**Nerol**

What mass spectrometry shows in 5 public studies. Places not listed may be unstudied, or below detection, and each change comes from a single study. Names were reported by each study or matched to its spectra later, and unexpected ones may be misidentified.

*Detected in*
- berry (Vitis vinifera)	2 studies
- fruit peel (Citrus)	1 study
- wine (Vitis vinifera with Saccharomyces cerevisiae with Torulaspora delbrueckii with Lachancea thermotolerans with Pichia kluyveri with Metschnikowia pulcherrima with Starmerella bacillaris with Kazachstania aerobia)	1 study

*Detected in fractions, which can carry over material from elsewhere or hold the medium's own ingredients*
- wine, glycosidically-bound volatiles (Vitis vinifera with Saccharomyces cerevisiae)	1 study

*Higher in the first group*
- water deficit vs irrigated, 93 days after anthesis (harvest) — berries of field-grown Vitis vinifera cv. Tocai Friulano grapevines — 1.7x (n=3)
- EL36 vs EL35 berries, cultivar Italia — berry juice of Vitis vinifera table grapes (free and glycoside-bound terpenes combined) — 3x (n=3)
- EL38 (ripe) vs EL35 berries, cultivar Italia — berry juice of Vitis vinifera table grapes (free and glycoside-bound terpenes combined) — 2.4x (n=3)
- EL36 vs EL35 berries, cultivar Xiangfei — berry juice of Vitis vinifera table grapes (free and glycoside-bound terpenes combined) — 2.4x (n=3)
- EL38 (ripe) vs EL35 berries, cultivar Xiangfei — berry juice of Vitis vinifera table grapes (free and glycoside-bound terpenes combined) — 3.5x (n=3); this study has 4 more such comparisons